== Phe-Met ==

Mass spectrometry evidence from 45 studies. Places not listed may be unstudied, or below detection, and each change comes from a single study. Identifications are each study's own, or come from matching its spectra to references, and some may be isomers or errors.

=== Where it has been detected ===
feces (Homo sapiens): 5 studies
feces (Mus musculus): 5 studies
tumor-associated macrophages (Mus musculus): 2 studies
cecal contents (Mus musculus): 2 studies
salivary gland (Aedes aegypti): 1 study
cultured cells (Alexandrium pacificum): 1 study
fruiting body (Auricularia heimuer): 1 study
feces (Bos taurus): 1 study
intestine (Ctenopharyngodon idella): 1 study
intestinal contents (Cyprinus carpio): 1 study
brain (Eleutheronema tetradactylum): 1 study
intestine (Eleutheronema tetradactylum): 1 study
liver (Eleutheronema tetradactylum): 1 study
cecal contents (Gallus gallus): 1 study
cecum (Gallus gallus): 1 study
jejunal contents (Gallus gallus): 1 study
blood plasma (Homo sapiens): 1 study
HEK293 cells (Homo sapiens): 1 study
AGS cells (Homo sapiens): 1 study
saliva (Homo sapiens): 1 study
colorectum (Homo sapiens): 1 study
hepatopancreas (Macrobrachium rosenbergii): 1 study
intestinal contents (Micropterus salmoides): 1 study
hepatocellular carcinoma (Mus musculus): 1 study
colon (Mus musculus): 1 study
intestinal contents (Mus musculus): 1 study
longissimus dorsi muscle (Oryctolagus cuniculus): 1 study
cecal contents (Rattus norvegicus): 1 study
mycelium (Verticillium dahliae): 1 study
stinky tofu brine (microbial community with Glycine max): 1 study

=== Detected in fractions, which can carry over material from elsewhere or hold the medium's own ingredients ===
cell suspension culture, soluble fraction (Arabidopsis thaliana): 1 study
cultured cells, culture medium (Enterococcus faecium): 1 study
HepaRG cells, culture medium (Homo sapiens): 1 study
hepatocytes, culture medium (Homo sapiens): 1 study
cultured cells, culture medium (Limosilactobacillus fermentum): 1 study
cultured cells, culture medium (Streptomyces sp. HU2014): 1 study

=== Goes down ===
10 µM tebufenpyrad vs DMSO control, 24 h, in culture medium of human HepaRG cells: 2.4-fold (n=3)